Fecal metabolites of AOM/DSS-treated female C57BL/6J mice given Faecalibacterium prausnitzii (negative-mode LC-MS)

Feces were collected from female C57BL/6J mice with colorectal tumours induced by azoxymethane and dextran sulfate sodium that had received Faecalibacterium prausnitzii. F. prausnitzii is a butyrate-producing gut commensal considered anti-inflammatory. Fecal extracts were profiled by untargeted negative-mode LC-MS.

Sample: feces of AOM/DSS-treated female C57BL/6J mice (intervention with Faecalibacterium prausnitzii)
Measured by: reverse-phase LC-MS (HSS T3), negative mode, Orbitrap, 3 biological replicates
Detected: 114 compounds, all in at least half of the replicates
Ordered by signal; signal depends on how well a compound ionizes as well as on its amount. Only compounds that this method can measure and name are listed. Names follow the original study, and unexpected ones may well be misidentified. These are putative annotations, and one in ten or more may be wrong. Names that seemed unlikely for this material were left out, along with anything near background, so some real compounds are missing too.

Rank,Compound
1,2-Hydroxyisocaproic acid
2,3-Oxocholic acid
3,Phenylalanine
4,Murideoxycholic acid
5,Pantothenic acid
6,2-Hydroxy-3-methylpentanoic acid
7,Cholesterol sulfate
8,"9,10-DiHOME"
9,Tauro-alpha-muricholic acid
10,12-Ketodeoxycholic acid
11,Tyrosine
12,Tryptophan
13,3-Methyl-2-oxovaleric acid
14,LPE 16:0
15,Uracil
16,Valine
17,Ketoleucine
18,Azelaic acid
19,Ala-Ile
20,LPE 18:2
21,PE 18:0_18:1
22,4-Pyridoxic acid
23,Enterolactone
24,Ferulic acid
25,Succinic acid
26,Nicotinic acid
27,N-Acetylglutamic acid
28,N-Acetylornithine
29,"12,13-DiHOME"
30,Ile-Ile
31,Methylmalonic acid
32,Phenyllactic acid
33,9-HODE
34,Lithocholic acid
35,Xylose
36,Glutamine
37,Citrulline
38,Sorbitol
39,Urocanic acid
40,Pro-Phe
41,Threonine
42,Tauroursodeoxycholic acid
43,Gln-Ile
44,2-Hydroxy-3-methylbutyric acid
45,Taurodeoxycholic acid
46,alpha-D-Glucose
47,Hexadecanedioic acid
48,Lysine
49,N-Acetylaspartic acid
50,13-HODE
51,Thymidine
52,Indolelactic acid
53,Docosahexaenoic acid
54,Arachidonic acid
55,Deoxyinosine
56,4-Hydroxyphenyllactic acid
57,Pseudouridine
58,N-Acetylmethionine
59,Glyceric acid
60,Asn-Val
61,Suberic acid
62,3-Ureidopropionic acid
63,N-Acetylgalactosamine
64,Stearic acid
65,N-Acetylmuramic acid
66,Ala-Glu
67,Methylsuccinic acid
68,Acetylglycine
69,N-Acetylleucine
70,Gly-Val
71,Ala-Ala
72,Serine
73,N-Acetyltyrosine
74,3-(3-Hydroxyphenyl)propionic acid sulfate
75,LPE 18:1
76,Inosine
77,Enterodiol
78,Catechol
79,Pantoic acid
80,Corticosterone
81,FA 18:2;O2
82,Riboflavin
83,LPC 16:0
84,Ala-Phe
85,Deoxyuridine
86,Ala-Pro
87,Isobutyrylglycine
88,2-Oxobutanoic acid
89,Hydroxy-methoxy cinnamic acid
90,Homovanillic acid
91,N-Acetyltryptophan
92,Glutaric acid
93,LPE 20:4
94,2-Hydroxyphenylacetic acid
95,2-Hydroxybutyric acid
96,2-Oxoglutaric acid
97,Kynurenic acid
98,7-Methylguanine
99,Malic acid
100,Asn-Lys
101,N-Acetylphenylalanine
102,PC 18:1
103,Lys-Pro
104,Methionine sulfoxide
105,Lys-Phe
106,Xanthurenic acid
107,Indole-3-acetic acid
108,2-Hydroxyisobutyric acid
109,2-Isopropylmalic acid
110,Phenylacetic acid
111,Biotin
112,Equol 7-O-glucuronide
113,Phenol sulfate
114,p-Cresol sulfate

Branched-chain hydroxy acids such as 2-hydroxyisocaproic and 2-hydroxy-3-methylpentanoic acid, made when gut bacteria reduce leucine and isoleucine, rank near the top. Many bile acids are present, including oxo forms and the mouse-specific tauro-alpha-muricholic acid. Enterolactone, made by gut bacteria from plant lignans, and the plant phenolic ferulic acid reflect the chow.